Seed metabolites at late maturity in a low-protein, high-oil soybean substitution line compared with cultivar Suinong14

Chromosome segment substitution lines were made by crossing the cultivated soybean Suinong14, the recurrent parent, with the wild soybean ZYD00006, so each line carries a few wild chromosome segments in an otherwise Suinong14 genome. One line with low seed protein and high seed oil was compared with Suinong14 using developing seeds collected at the late maturing stage, 100 days after sowing, and profiled by untargeted LC-MS in positive mode.

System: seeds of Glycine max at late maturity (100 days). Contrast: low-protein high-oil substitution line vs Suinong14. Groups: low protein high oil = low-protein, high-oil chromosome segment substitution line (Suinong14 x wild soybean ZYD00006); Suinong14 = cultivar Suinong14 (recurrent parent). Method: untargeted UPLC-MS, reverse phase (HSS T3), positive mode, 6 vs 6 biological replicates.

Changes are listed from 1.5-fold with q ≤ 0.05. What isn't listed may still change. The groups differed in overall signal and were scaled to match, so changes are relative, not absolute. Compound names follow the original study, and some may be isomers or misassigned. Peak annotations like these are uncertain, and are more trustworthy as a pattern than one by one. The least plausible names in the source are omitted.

Of 97 compounds compared, 1 was higher and 3 lower in “low protein high oil” than in “Suinong14”.

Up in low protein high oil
Glu-Tyr: 3.5x, 6/6 agree, q=0.004.

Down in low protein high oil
Aspartic acid: 5.6x, 6/6 agree, q=0.01; LPE 18:1: 3.4x, 6/6 agree, q=0.03; LPC 18:1: 2.1x, 6/6 agree, q=0.03.

Aspartic acid and the lysophospholipids LPE 18:1 and LPC 18:1 are lower in the high-oil line, while the dipeptide Glu-Tyr is higher. Any gene within the introgressed wild segments could underlie these differences, not only those that set protein and oil content.